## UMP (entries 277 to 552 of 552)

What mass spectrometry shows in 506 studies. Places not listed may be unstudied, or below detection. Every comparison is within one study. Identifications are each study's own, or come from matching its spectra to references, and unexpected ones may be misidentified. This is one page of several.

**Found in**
- jejunal contents (Mus musculus) | 1 study
- ileal contents (Mus musculus) | 1 study
- enthesis interstitial fluid (Mus musculus) | 1 study
- brown adipocytes (Mus musculus) | 1 study
- blood (Mus musculus) | 1 study
- feces (Mus musculus with Chlamydia muridarum) | 1 study
- C2C12 cells (Mus musculus) | 1 study
- femur (Mus musculus) | 1 study
- heart left ventricle (Mus musculus) | 1 study
- group 2 innate lymphoid cells (Mus musculus) | 1 study
- hepatocellular carcinoma (Mus musculus) | 1 study
- mammary tumor (Mus musculus) | 1 study
- jejunum (Mus musculus) | 1 study
- medial prefrontal cortex (Mus musculus) | 1 study
- BV-2 cells (Mus musculus) | 1 study
- feces (Mus musculus with Limosilactobacillus fermentum) | 1 study
- 4T1 tumor (Mus musculus) | 1 study
- MSIE cells (Mus musculus) | 1 study
- MC3T3-E1 cells (Mus musculus) | 1 study
- intestine (Mus musculus) | 1 study
- colorectal tumor (Mus musculus) | 1 study
- subcutaneous adipose tissue (Mus musculus) | 1 study
- proximal tubular epithelial cells (Mus musculus) | 1 study
- J2 macrophages (Mus musculus) | 1 study
- J2 macrophages (Mus musculus with Cowpox virus) | 1 study
- gut contents (Mus musculus) | 1 study
- intestinal contents (Mus musculus with Escherichia coli) | 1 study
- NIH-3T3 cells (Mus musculus) | 1 study
- small intestinal content (Mus musculus) | 1 study
- heart ventricle (Mus musculus) | 1 study
- lens (Mus musculus) | 1 study
- lens fiber cells (Mus musculus) | 1 study
- epididymal white adipose tissue (Mus musculus) | 1 study
- visceral white adipose tissue (Mus musculus) | 1 study
- CD8-positive T cells (Mus musculus) | 1 study
- forebrain (Mus musculus with Toxoplasma gondii) | 1 study
- embryonic stem cells (Mus musculus) | 1 study
- prostate (Mus musculus) | 1 study
- placenta (Mus musculus) | 1 study
- fetal serum (Mus musculus) | 1 study
- entorhinal cortex (Mus musculus) | 1 study
- primary visual cortex (Mus musculus) | 1 study
- induced renal tubular epithelial cells (Mus musculus) | 1 study
- mIMCD-3 cells (Mus musculus) | 1 study
- peritoneal macrophages (Mus musculus) | 1 study
- renal cortex (Mus musculus) | 1 study
- renal medulla (Mus musculus) | 1 study
- macrophages (Mus musculus) | 1 study
- striatum (Mus musculus) | 1 study
- bone marrow stromal cells (Mus musculus) | 1 study
- bone marrow monocytes (Mus musculus) | 1 study
- leaf (Nicotiana benthamiana) | 1 study
- leaf (Nicotiana tabacum with Bacillus velezensis) | 1 study
- root (Nicotiana tabacum) | 1 study
- cultured cells (Nostoc sp.) | 1 study
- abdominal aorta (Oryctolagus cuniculus) | 1 study
- leaf sheath (Oryza sativa) | 1 study
- rumen contents (Ovis aries) | 1 study
- milk (Ovis aries) | 1 study
- rhizome (Paris fargesii) | 1 study
- rhizome (Paris forrestii) | 1 study
- rhizome (Paris polyphylla) | 1 study
- rhizome (Paris polyphylla var. yunnanensis) | 1 study
- cultured cells (Pelagibacterales bacterium LSUCC0261) | 1 study
- mycelium (Penicillium italicum) | 1 study
- hemolymph (Plagiodera versicolora) | 1 study
- fruiting body (Pleurotus geesteranus) | 1 study
- cultured cells (Prochlorococcus marinus) | 1 study
- cultured cells (Proteus mirabilis) | 1 study
- cultured cells (Prymnesium polylepis) | 1 study
- cultured cells (Pseudomonas protegens) | 1 study
- cultured cells (Pseudomonas umsongensis) | 1 study
- colon (Rattus norvegicus) | 1 study
- esophagus (Rattus norvegicus) | 1 study
- feces (Rattus norvegicus) | 1 study
- kidney (Rattus norvegicus) | 1 study
- INS-1 cells (Rattus norvegicus) | 1 study
- CTX TNA2 cells (Rattus norvegicus) | 1 study
- NRK-49F cells (Rattus norvegicus) | 1 study
- feces (Rhinolophus ferrumequinum) | 1 study
- shoot (Secale cereale) | 1 study
- intestine (Seriola dumerili) | 1 study
- leaf (Solanum habrochaites) | 1 study
- glandular trichome (Solanum habrochaites) | 1 study
- leaf (Solanum lycopersicum) | 1 study
- glandular trichome (Solanum lycopersicum) | 1 study
- leaf (Solanum tuberosum with Phytophthora infestans) | 1 study
- seed (Sorghum bicolor) | 1 study
- biofilm (Streptococcus mutans) | 1 study
- cultured cells (Streptococcus pneumoniae) | 1 study
- cultured cells (Streptococcus pyogenes) | 1 study
- cultured cells (Streptomyces virginiae) | 1 study
- embryo (Strongylocentrotus purpuratus) | 1 study
- cultured cells (Sulfitobacter sp.) | 1 study
- blood serum (Sus scrofa) | 1 study
- cervix (Sus scrofa) | 1 study
- endometrium (Sus scrofa) | 1 study
- colon contents (Sus scrofa) | 1 study
- jejunum (Sus scrofa) | 1 study
- sausage (Sus scrofa) | 1 study
- longissimus dorsi muscle (Sus scrofa) | 1 study
- feces (Sus scrofa) | 1 study
- heart (Sus scrofa) | 1 study
- milk (Sus scrofa) | 1 study
- IPEC-J2 cells (Sus scrofa) | 1 study
- IPEC-J2 cells (Sus scrofa with Porcine epidemic diarrhea virus) | 1 study
- IPEC-J2 cells (Sus scrofa with Rotavirus A) | 1 study
- IPEC-J2 cells (Sus scrofa with Rotavirus A with Porcine epidemic diarrhea virus) | 1 study
- cultured cells (Synechococcus sp.) | 1 study
- pupa (Telenomus remus) | 1 study
- cultured cells (Thalassiosira pseudonana) | 1 study
- feces (Trachemys scripta elegans) | 1 study
- fruiting body (Tremella fuciformis) | 1 study
- anther (Triticum aestivum with Fusarium graminearum) | 1 study
- leaf (Triticum aestivum) | 1 study
- mycelium (Verticillium dahliae) | 1 study
- cultured cells (Vibrio parahaemolyticus) | 1 study
- grape must (Vitis vinifera with Saccharomyces cerevisiae) | 1 study
- leaf (Vitis vinifera) | 1 study
- cultured cells (Yarrowia lipolytica) | 1 study
- leaf (Zea mays) | 1 study
- pasture forage (microbial community) | 1 study
- cultured cells (microbial community) | 1 study
- enrichment culture (microbial community) | 1 study
- compost (microbial community with Agaricus bisporus) | 1 study
- rhizosphere (microbial community with Nicotiana tabacum) | 1 study
- supragingival dental plaque (microbial community with Homo sapiens) | 1 study
- lake water (microbial community) | 1 study
- hindgut (microbial community with Bombus terrestris) | 1 study

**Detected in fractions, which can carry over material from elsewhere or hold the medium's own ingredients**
- cultured cells, culture medium (Akkermansia muciniphila) | 1 study
- cultured cells, extracellular vesicles (Alicyclobacillus acidoterrestris) | 1 study
- cell suspension culture, soluble fraction (Arabidopsis thaliana) | 1 study
- cultured cells, culture medium (Aspergillus fumigatus) | 1 study
- cultured cells, extracellular vesicles (Bacillus subtilis) | 1 study
- cultured cells, culture medium (Bacillus subtilis) | 1 study
- duodenum, mucus (Camelus bactrianus) | 1 study
- jejunum, mucus (Camelus bactrianus) | 1 study
- ileum, mucus (Camelus bactrianus) | 1 study
- cultured cells, culture medium (Enterococcus faecium) | 1 study
- cell lysate, cell extract (Escherichia coli) | 1 study
- cultured cells, culture medium (Escherichia coli) | 1 study
- cultured cells, culture medium (Gordonia sp. HAEJ-1) | 1 study
- seawater, dissolved metabolites (Gorgonia ventalina) | 1 study
- red blood cells, erythrocytes (Homo sapiens) | 1 study
- cultured cells, culture medium (Lacticaseibacillus rhamnosus) | 1 study
- cultured cells, culture medium (Leucobacter sp. HA-1 with Gordonia sp. HAEJ-1) | 1 study
- cultured cells, culture medium (Limosilactobacillus fermentum) | 1 study
- proximal colon, mucus (Mus musculus) | 1 study
- mid colon, mucus (Mus musculus) | 1 study
- distal colon, mucus (Mus musculus) | 1 study
- root, root exudates (Musa acuminata) | 1 study
- seawater, dissolved metabolites (Porites astreoides) | 1 study
- cultured cells, culture medium (Pseudarthrobacter oxydans) | 1 study
- seawater, dissolved metabolites (Pseudodiploria strigosa) | 1 study
- seawater, dissolved metabolites (Ramicrusta textilis) | 1 study
- cultured cells, culture medium (Rhizopus microsporus) | 1 study
- cultured cells, culture medium (Saccharomyces cerevisiae) | 1 study
- seawater, dissolved metabolites (Siderastrea siderea) | 1 study
- cultured cells, culture medium (Streptomyces sp. HU2014) | 1 study
- seawater, dissolved fraction (microbial community) | 1 study
- synthetic bacterial community culture, culture medium (microbial community) | 1 study
- seawater, dissolved metabolites (microbial community) | 1 study
- coral reef seawater, dissolved organic matter (microbial community) | 1 study

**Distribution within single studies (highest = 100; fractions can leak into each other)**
- Capsicum annuum: calyx 100, pericarp 72, seed 47, fruit stalk 45, down to placenta 27
- Camelus bactrianus: duodenum mucus 100, ileum mucus 10, jejunum mucus 7
- Homo sapiens: red blood cells 100, blood 87, blood plasma 6

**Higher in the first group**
- OXPA (0.85 µM, 5 h) vs DMSO vehicle, in cultured bloodstream-form Trypanosoma brucei brucei: 1.8x (n=4)
- Coxsackievirus A6 infection (5 dpi) vs uninfected, in brain of ICR mice: 2.6x (n=6)
- Charles River (hyperparasitemia-susceptible) vs Jackson (resistant) vendor mice, in cecal content of 7-week-old female C57BL/6 mice: 3.3x (n=6)
- Envigo (hyperparasitemia-susceptible) vs Jackson (resistant) vendor mice, in cecal content of 7-week-old female C57BL/6 mice: 7x (n=6)
- pvdA deletion vs wild type, both grown with 2.0 mg/L cadmium, in cells of Pseudomonas umsongensis strain CR14: 1.7x (n=6)
- acid stress at pH 2.5 vs control at pH 4.0, in exosomes (extracellular vesicles) isolated from cultures of Alicyclobacillus acidoterrestris DSM 3922: 1.6x (n=4)
- ASN2 deletion vs wild type, in Candida glabrata cells cultured in DMEM for 3 h: 3.2x (n=6)
- pooled human serum vs RPMI medium (2 h), in cells of the clinical Escherichia coli isolate B36: 1.6x (n=6)
- pooled human serum vs RPMI 1640 medium, in cells of Streptococcus pyogenes strain PS006 (M28): 4.7x (n=6)
- pooled human serum vs RPMI 1640 medium, in cells of Streptococcus pyogenes strain PS003 (M77): 2.2x (n=6)
- spxB mutant vs wild type, in Streptococcus pneumoniae D39 cells grown in chemically defined medium: 2.7x (n=6)
- spxB lctO double mutant vs wild type, in Streptococcus pneumoniae D39 cells grown in chemically defined medium: 1.7x (n=6)
- stationary phase (1 d) vs exponential phase, on glucose, in Escherichia coli K-12 cells grown in shake flasks: 12x (n=3)
- stationary phase (3 d) vs exponential phase, on glucose, in Escherichia coli K-12 cells grown in shake flasks: 61x (n=3)
- 50 vs 10 µmol photons/m2/s light, strain MIT9301, in cells from axenic Prochlorococcus cultures: quantified only in MIT9301 50 µmol light (n=3)
- 15 min nitrogen starvation vs before starvation, in wild-type Schizosaccharomyces pombe 972 h- cells grown in EMM2 medium: 3.4x (n=3)
- 30 min nitrogen starvation vs before starvation, in wild-type Schizosaccharomyces pombe 972 h- cells grown in EMM2 medium: 2.8x (n=3)
- 60 min nitrogen starvation vs before starvation, in wild-type Schizosaccharomyces pombe 972 h- cells grown in EMM2 medium: 3.6x (n=3)
- algU mutant vs wild type, both under 400 mM NaCl hyperosmotic stress, in Pseudomonas protegens cells grown in NB medium with 400 mM NaCl to early log phase: 4x (n=6)
- 50 vs 30 days after pollination, in embryos of developing Juglans mandshurica fruit: 8.6x (n=3)
- 70 vs 30 days after pollination, in embryos of developing Juglans mandshurica fruit: 5x (n=3)
- 22-24 h vs 4-6 h after laying, dsGFP control embryos, in embryos laid by blood-fed Anopheles gambiae females: 4x (n=3)
- oral live C. muridarum vs SPG control, day 7, in feces of female C57BL/6J mice: 3.5x (n=6)
- live vs heat-inactivated oral C. muridarum, day 7, in feces of female C57BL/6J mice: 4.6x (n=6)
- non-absorbable antibiotics vs saline, both after total lung irradiation, in feces of mice: 2.3x (n=6)
- podophyllotoxin vs control, in colonic feces of Sprague-Dawley rats: 55x (n=7)
- high-fat diet vs chow, ob/ob at 10 months, in heart ventricle tissue of mice: 1.7x (n=10)
- IDH1 overexpression vs empty vector, in human nasopharyngeal carcinoma HONE-1 cells: 1.6x (n=6)
- cowpox virus infection (MOI 0.5, 24 h) vs uninfected, in immortalized mouse J2 macrophages: 1.5x (n=6)
- noon (12:00) vs night (2:00) sampling, in phytoplankton from Lake Taihu surface water collected with a 20 µm net: 1.7x (n=4)
- P. syringae infection 12 h vs 0 h, Col-0, in rosette leaves of four-week-old Arabidopsis thaliana plants: 1.7x (n=6)
- high-fat diet vs standard diet, wild type, in liver of adult male C57BL/6J mice: 1.7x (n=5)
- postnatal day 56 vs postnatal day 21, vehicle-treated, in liver of C57BL/6 mice: 1.6x (n=6)
- early-stage lung adenocarcinoma tumour vs paired normal adjacent tissue, in resected lung tissue from patients with early-stage lung adenocarcinoma: 2.5x (n=65)
- saline-alkali pasture vs non-saline pasture, in natural mixed forage grasses from Qinghai alpine pasture: 3.2x (n=6)
- KMT9α siRNA knockdown vs control siRNA (72 h), in human PC-3M prostate cancer cells: 4.8x (n=6)
- clenbuterol (5 days) vs regular water, both overnight fasted, in quadriceps muscle of adult male C57BL/6NTac mice: 1.8x (n=7)
- clenbuterol (5 days) vs regular water, both 60 min after i.p. glucose, in quadriceps muscle of adult male C57BL/6NTac mice: 1.7x (n=7)
- salt stress vs untreated, in roots of soybean (Glycine max) plants: 4.1x (n=4)
- chemical plus organic fertilizer vs chemical fertilizer alone, in roots of Nicotiana tabacum plants grown in rhizoboxes: 1.7x (n=3)
- hydrogen-rich water vs water, both with 200 mM NaCl (1 day), in roots of Cucurbita pepo cv. Xinhu 105 seedlings: 1.9x (n=3)
- high-oil cultivar Liaodou 90 vs high-protein cultivar Liaodou 84, in developing seeds (R6 stage) of field-grown Glycine max: 3.3x (n=6)
- acute wound edge day 7 vs unwounded skin, in skin biopsies from the lower leg of older human adults: 2.4x (n=13)
- chronic venous ulcer edge vs unwounded skin, in skin biopsies from the lower leg of older human adults: 3.3x (n=9)

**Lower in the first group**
- potassium antimonyl tartrate (48 h) vs untreated exponential phase, axenic amastigotes, in axenic amastigotes of Leishmania lainsoni EGFP clone: 5.5x (n=4)
- high-fat diet vs standard diet, NQO1 transgenic, in blood serum of adult male C57BL/6J mice: 2x (n=5)
- creatine supplementation vs none, both LPS-stimulated in dialyzed-serum medium, in LPS-stimulated bone marrow-derived dendritic cells of mice: 2.2x (n=3)
- lethal-dose etomidate vs control, in brain tissue (cerebellum and olfactory bulbs removed) of mice: 2.3x (n=5)
- postnatal day 56 vs postnatal day 21, vehicle-treated, in mid-brain segment including basal ganglia of C57BL/6 mice: 1.5x (n=6)
- expansion stage (115 days) vs initiation stage (70 days), in bulbils of field-grown Tiegun yam (Dioscorea polystachya): 11x (n=6)
- Peptostreptococcus stomatis vs no bacterial intervention, in colorectal tumours of AOM/DSS-treated female C57BL/6J mice: 1.6x (n=3)
- low florfenicol vs none, both with PLA microplastics, in Auxenochlorella pyrenoidosa cells from 60-day co-cultures with lake-water bacteria: 6.1x (n=3)
- PKA inhibited vs control, day 3 of stationary-phase culture, in Saccharomyces cerevisiae cells expressing analog-sensitive PKA: 5.8x (n=4)
- PKA inhibited vs control, day 6 of stationary-phase culture, in Saccharomyces cerevisiae cells expressing analog-sensitive PKA: 4.5x (n=4)
- 1 mM L-asparagine vs unsupplemented, both ASN2 deletion, in Candida glabrata cells cultured in DMEM for 3 h: 2.4x (n=6)
- Sphingomonas paucimobilis-conditioned vs uninoculated LB medium, in LB broth culture supernatant for Sphingomonas paucimobilis: 38x (n=3)
- phosphorus stress vs nutrient replete, in cultured cells of the diatom Chaetoceros affinis CCMP159: 4.2x (n=3)
- phosphorus stress vs nutrient replete, in cultured cells of the coccolithophore Gephyrocapsa oceanica RCC1303: 52x (n=3)
- nitrogen stress vs nutrient replete, in cultured cells of the raphidophyte Heterosigma akashiwo CCMP2393: 2x (n=3)
- zinc stress vs untreated, in Streptococcus pneumoniae D39 cells grown in chemically defined medium: 1.8x (n=6)
- succinate vs glucose as carbon source, in Escherichia coli K-12 cells grown in shake flasks: 1.6x (n=3)
- tylosin-selected macrolide-resistant strain vs sensitive parent strain, in Streptococcus suis ATCC 700794 cells grown in Todd-Hewitt broth to exponential phase: 1.6x (n=6)
- sarafloxacin-resistant vs susceptible strain evolved from the same parent, in Salmonella enterica serovar Typhimurium CICC21484 cells grown in LB to exponential phase: 2x (n=6)
- sarafloxacin-resistant vs sarafloxacin-susceptible line, in Salmonella enterica serovar Typhimurium CICC21484 cells grown in LB to exponential phase: 1.8x (n=6)
- definitive endoderm vs pluripotent stem cells, wild type, in definitive endoderm cells differentiated from human pluripotent stem cells vs human pluripotent stem cells: 2.1x (n=8)
- Pkm2 knockout (4-hydroxytamoxifen-induced Cre-ER) vs wild type, in immortalized mouse embryonic fibroblasts (Pkm2 floxed, Cre-ER): 1.5x (n=4)
- 0.2 µM DZNep (4 days) vs DMSO, in human erythroblasts differentiated in culture from cord blood CD34+ cells: 2.6x (n=3)
- antibiotic treatment vs untreated, in feces of female C57BL/6J mice: quantified only in control (n=8)
- cardiomyocyte-specific Zeb1 knockout vs Zeb1 fl/fl littermates, in hearts of mice: 3.3x (n=6)
- phenanthrene-9,10-dione (2 h) vs DMSO vehicle, in human Hep-G2 hepatoblastoma cells: 2.3x (n=4)
- FCCP (2 h) vs DMSO vehicle, in human Hep-G2 hepatoblastoma cells: 1.9x (n=4)
- menadione (2 h) vs DMSO vehicle, in human Hep-G2 hepatoblastoma cells: 1.9x (n=4)
- 3-bromopyruvate (2 h) vs water vehicle, in human Hep-G2 hepatoblastoma cells: 1.8x (n=4)
- antimycin A (2 h) vs DMSO vehicle, in human Hep-G2 hepatoblastoma cells: 2x (n=4)
- unilateral ischemia-reperfusion vs sham surgery (day 10), in kidney of adult male C57BL/6 mice: 4x (n=4)
- unilateral ureteral obstruction (14 days) vs sham, Insig1 flox/flox controls, in left kidneys of male C57BL/6J mice: 8.9x (n=5)
- unilateral ureteral obstruction (14 days) vs sham, proximal tubule Insig1 knockout, in left kidneys of male C57BL/6J mice: 5.5x (n=5)
- PEG-6000 osmotic stress (96 h) vs before treatment, in leaves of Zea mays B73 seedlings: 3.3x (n=3)
- cultivar Hopi Red Dye vs Golden Giant, in leaves of 2-month-old greenhouse-grown Amaranthus cruentus plants: 2.6x (n=3)
- embryonic day 19.5 vs 15.5, in liver of mouse embryos in late gestation: 2.2x (n=6)
- tetracycline vs saline, in liver of male ICR mice: 2x (n=7)
- lethal-dose etomidate vs control, in right hepatic lobe of mice: 4x (n=5)
- PPAR-pan agonist 1000 mg/kg/day (13 weeks) vs control, in liver of male Sprague-Dawley rats: 1.7x (n=9)
- niacin-free diet vs normal diet, both with GNE-617, in subcutaneous xenograft tumors of human Lu-139 small cell lung cancer cells in NOG mice: 6.4x (n=4)
- GNE-617 vs untreated, both on niacin-free diet, in subcutaneous xenograft tumors of human Lu-139 small cell lung cancer cells in NOG mice: 6.1x (n=4)
- Cox10 knockout vs Cox10 floxed control, in cultured CD31+ lung endothelial cells isolated from Cox10 floxed mice: 3.2x (n=3, technical repeats)
- 2 mM butyrate (2 days) vs untreated, in immortalized mouse small intestinal epithelial (MSIE) cells: 1.7x (n=4)
- 6 months vs 0 months of storage at 2 °C, cultivar Yanlong, in kernels of Chinese chestnut (Castanea mollissima) nuts stored at 2 °C: 3.2x (n=3)
- stationary phase vs exponential phase, promastigotes, in promastigotes of Leishmania lainsoni EGFP clone: 11x (n=4)
- potassium antimonyl tartrate (48 h) vs untreated exponential phase, promastigotes, in promastigotes of Leishmania lainsoni EGFP clone: 8.2x (n=3)
- Hi-MYC vs wild type, both on control diet, in dorsolateral prostate lobes of 24-week-old FVB mice: 2.1x (n=6)
- Hi-MYC vs wild type, both on high-fat diet, in dorsolateral prostate lobes of 24-week-old FVB mice: 2x (n=6)
- oligomycin (1 µM overnight) vs untreated, BCR knockout, in human Ramos Burkitt lymphoma cells: 1.8x (n=4)
- LPS (100 ng/ml, 24 h) vs untreated, in polar metabolite extracts of mouse RAW 264.7 macrophage cells: 3.1x (n=3)
- high-protein low-oil substitution line vs Suinong14, in roots of Glycine max plants at 85 days: 4x (n=6)
- glutinous cultivar GJH1 vs non-glutinous cultivar BTx623, in developing grains of Sorghum bicolor 32 days after flowering: 2.9x (n=3)
- high-protein low-oil substitution line vs Suinong14, in seeds of Glycine max at late maturity (100 days): 3x (n=6)
- NAMPT inhibitor FK866 (48 h) vs untreated, in human small cell lung cancer cell lines (87-5, NCI-H209, Lu-139, MS-1): 2.1x (n=4)
- GNE-617 (collected day 5) vs no inhibitor, both on niacin-free diet, in Lu-139 small cell lung carcinoma xenograft tumours grown subcutaneously in NOG mice: 2.4x (n=5)
- GNE-617 (collected day 7) vs no inhibitor, both on niacin-free diet, in Lu-139 small cell lung carcinoma xenograft tumours grown subcutaneously in NOG mice: 5.5x (n=5)

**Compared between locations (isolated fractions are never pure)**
- stipe vs calyx, in Capsicum annuum: 2.4x lower (n=3)
- glandular trichomes vs leaves, S. habrochaites LA1777, in Solanum habrochaites: 1.8x higher (n=3)
- ileal vs duodenal Peyer's patches, in Camelus bactrianus mucus: 9.2x lower (n=6)
- liver vs dorsal skin, both after ethanol alone, in Mus musculus: 24x higher (n=3)
- placenta vs pericarp, in Capsicum annuum: 2.3x lower (n=3)
- red blood cells vs plasma, after 10 h fasting, in Homo sapiens: 7.5x higher (n=4)
- red blood cells vs plasma, in Homo sapiens: 2.2x higher (n=3)
- red blood cell fraction vs plasma, in Homo sapiens: 17x higher (n=4)
- renal medulla vs renal cortex, wild type, in Mus musculus: 5.3x higher (n=11)
- striatum vs cortex, saline controls, in Rattus norvegicus: 2.4x lower (n=5)